# Cecal metabolites across healthy, DSS-colitic and darutigenol-treated colitic mice (positive-ion LC-MS)

Mice were given dextran sulfate sodium (DSS) in drinking water to induce ulcerative-colitis-like inflammation. A second colitic group also received darutigenol, a natural compound with limited oral bioavailability that is proposed to work by altering gut bacteria. Cecal contents of these groups and of untreated controls were profiled by untargeted LC-MS in positive ion mode.

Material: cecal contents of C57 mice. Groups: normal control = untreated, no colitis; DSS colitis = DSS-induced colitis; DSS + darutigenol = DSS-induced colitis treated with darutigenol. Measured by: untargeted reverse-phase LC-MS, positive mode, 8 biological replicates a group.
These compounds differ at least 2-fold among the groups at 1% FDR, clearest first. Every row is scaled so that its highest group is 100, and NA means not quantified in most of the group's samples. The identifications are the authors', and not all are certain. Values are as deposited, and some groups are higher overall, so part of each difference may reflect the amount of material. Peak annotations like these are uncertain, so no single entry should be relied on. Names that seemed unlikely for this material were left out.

3-Oxocholic acid | normal control = 1, DSS colitis = 52, DSS + darutigenol = 100
Genistein | normal control = 6, DSS colitis = 4, DSS + darutigenol = 100
Cadaverine | normal control = 8, DSS colitis = 38, DSS + darutigenol = 100
4-Guanidinobutanoic acid | normal control = 8, DSS colitis = 100, DSS + darutigenol = 62
Daidzein | normal control = 11, DSS colitis = 16, DSS + darutigenol = 100
Ile-Trp | normal control = 8, DSS colitis = 49, DSS + darutigenol = 100
LPC 20:4 | normal control = 9, DSS colitis = 100, DSS + darutigenol = 95
LPE 18:0 | normal control = 100, DSS colitis = 9, DSS + darutigenol = 41
LPC 16:0 | normal control = 100, DSS colitis = 14, DSS + darutigenol = 34
Val-Asn | normal control = 9, DSS colitis = 86, DSS + darutigenol = 100
Val-Arg | normal control = 14, DSS colitis = 100, DSS + darutigenol = 80
LPE 18:1 | normal control = 23, DSS colitis = 31, DSS + darutigenol = 100
Glucosamine | normal control = 26, DSS colitis = 100, DSS + darutigenol = 90
CAR 16:0 | normal control = 48, DSS colitis = 23, DSS + darutigenol = 100
LPC 16:1 | normal control = 100, DSS colitis = 21, DSS + darutigenol = 37
N-Acetylleucine | normal control = 27, DSS colitis = 57, DSS + darutigenol = 100
Gln-Val | normal control = 23, DSS colitis = 57, DSS + darutigenol = 100
Deoxycarnitine | normal control = 26, DSS colitis = 66, DSS + darutigenol = 100
5-Acetamidovaleric acid | normal control = 100, DSS colitis = 30, DSS + darutigenol = 39
9,10-DiHOME | normal control = 100, DSS colitis = 40, DSS + darutigenol = 53

Several lysophospholipids, LPC 16:0, LPC 16:1 and LPE 18:0, are highest in healthy mice, though LPC 20:4 and LPE 18:1 are not. 3-Oxocholic acid and cadaverine rise in both colitic groups. The soy isoflavones genistein and daidzein are much higher with darutigenol. Because they come from the diet, this may reflect food intake or bacterial processing as well as the drug.